gamma-Tocopherol

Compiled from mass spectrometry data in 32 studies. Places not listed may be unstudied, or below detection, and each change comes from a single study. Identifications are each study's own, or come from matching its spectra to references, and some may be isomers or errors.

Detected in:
* blood plasma (Homo sapiens): 6 studies
* feces (Mus musculus): 6 studies
* blood serum (Homo sapiens): 4 studies
* berry (Vitis vinifera): 2 studies
* seed (Arabidopsis thaliana): 1 study
* feces (Bos taurus): 1 study
* rectal contents (Bos taurus): 1 study
* rectal contents (Capra hircus): 1 study
* feces (Cervus elaphus): 1 study
* cultured cells (Chlamydomonas reinhardtii): 1 study
* feces (Homo sapiens): 1 study
* cecal contents (Mus musculus): 1 study
* intestinal contents (Mus musculus): 1 study
* colon contents (Mus musculus): 1 study
* leaf (Nicotiana tabacum): 1 study
* fruit (Panax ginseng): 1 study
* blood serum (Rattus norvegicus): 1 study
* grain flour (Triticum aestivum): 1 study

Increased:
* whole berries of field-grown Vitis vinifera cv. Merlot | harvest (E-L 38) vs early green berry (E-L 31), well-watered | 1.6x (n=8)
* feces of mice | non-absorbable antibiotics vs saline, both after total lung irradiation | 2.5x (n=6)